Ureidopropionic acid

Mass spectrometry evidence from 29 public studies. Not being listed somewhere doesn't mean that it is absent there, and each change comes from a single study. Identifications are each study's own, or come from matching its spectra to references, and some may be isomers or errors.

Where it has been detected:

• blood serum (Mus musculus): 5 studies
• feces (Mus musculus): 3 studies
• hindgut (Apis mellifera): 1 study
• lung (Bos grunniens): 1 study
• jejunum (Bos grunniens): 1 study
• jejunum (Bos grunniens with Escherichia coli): 1 study
• jejunum (Bos grunniens with Escherichia coli with Pediococcus pentosaceus): 1 study
• blood serum (Bos taurus): 1 study
• cecal contents (Gallus gallus): 1 study
• blood serum (Homo sapiens): 1 study
• liver (Mus musculus): 1 study
• cecal contents (Mus musculus): 1 study
• colon (Mus musculus): 1 study
• heart (Mus musculus): 1 study
• colon contents (Mus musculus): 1 study
• peritoneal macrophages (Mus musculus): 1 study
• blood serum (Oreochromis niloticus): 1 study
• blood serum (Ovis aries): 1 study
• feces (Rattus norvegicus): 1 study
• brain (Rattus norvegicus): 1 study
• esophagus (Rattus norvegicus): 1 study
• blood serum (Rattus norvegicus): 1 study
• cultured cells (Staphylococcus aureus): 1 study
• ileum (Sus scrofa): 1 study
• semen (Tursiops truncatus): 1 study
• seminal plasma (Tursiops truncatus): 1 study

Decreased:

• middle cerebral artery occlusion stroke vs sham surgery, in brain of rats: 1.7× (n=6)
• DSS-induced colitis vs healthy control, in colon tissue of male C57BL/6 mice: 2.3× (n=6)